# Metabolite levels across RBP6-induced differentiation of procyclic Trypanosoma brucei

Procyclic (insect midgut) Trypanosoma brucei 29.13 cells carrying a tetracycline-inducible copy of the RNA-binding protein RBP6 were grown without glucose and sampled before and at several days after induction. Overexpressing RBP6 pushes procyclic cells in culture through the developmental steps that normally occur in the tsetse fly, ending in metacyclic-like forms. Without glucose, procyclic trypanosomes depend on mitochondrial metabolism, using proline as a main carbon and energy source. Whole-cell extracts were profiled by untargeted HILIC LC-MS.

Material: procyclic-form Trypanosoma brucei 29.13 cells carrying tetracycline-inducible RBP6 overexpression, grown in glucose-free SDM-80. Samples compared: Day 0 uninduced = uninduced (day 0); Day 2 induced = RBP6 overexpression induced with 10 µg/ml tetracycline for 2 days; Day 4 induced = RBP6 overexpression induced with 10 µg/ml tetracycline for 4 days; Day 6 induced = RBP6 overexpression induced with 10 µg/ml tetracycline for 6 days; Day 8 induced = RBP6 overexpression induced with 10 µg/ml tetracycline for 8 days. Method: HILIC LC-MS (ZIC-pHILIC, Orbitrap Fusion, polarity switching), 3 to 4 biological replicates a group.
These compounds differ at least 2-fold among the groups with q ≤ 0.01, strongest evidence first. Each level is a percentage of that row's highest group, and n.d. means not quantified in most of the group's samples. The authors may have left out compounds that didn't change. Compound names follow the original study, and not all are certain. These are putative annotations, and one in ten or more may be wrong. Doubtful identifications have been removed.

Metabolite	Day 0 uninduced	Day 2 induced	Day 4 induced	Day 6 induced	Day 8 induced
Proline	100	39	32	24	<1
Thiamine monophosphate	9	26	55	37	100
Thiamine	6	16	26	100	31
Hypoxanthine	16	31	59	100	79
NADH	13	23	29	52	100
Citric acid	5	13	13	67	100
Glutamine	100	74	66	63	14
Tryptophan	11	57	100	40	52
CMP	100	42	28	14	13
Uracil	69	87	44	100	10
Glutamic acid	71	87	100	76	31
Thiamine pyrophosphate	36	84	100	78	80
Malic acid	27	56	63	100	48
2-Hydroxyglutaric acid	63	85	100	64	30
Succinic acid	50	58	44	100	24
AMP	55	57	50	66	100

Proline falls steadily after induction and is barely detectable by day 8, while glutamine and glutamate drop mainly at the last time point. Thiamine, thiamine monophosphate, NADH and citrate rise, most strongly at days 6 to 8, while thiamine pyrophosphate peaks earlier, at day 4. Later time points are mixed populations of developmental forms, not a single stage.